# 2-Octenal

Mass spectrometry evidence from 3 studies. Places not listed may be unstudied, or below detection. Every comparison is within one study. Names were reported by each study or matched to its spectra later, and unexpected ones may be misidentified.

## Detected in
- berry (Vitis vinifera)  2 studies
- bud (Lycium barbarum)  1 study

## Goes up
- berries of field-grown Vitis vinifera cv. Tocai Friulano grapevines; water deficit vs irrigated, 93 days after anthesis (harvest): 2.1× (n=3)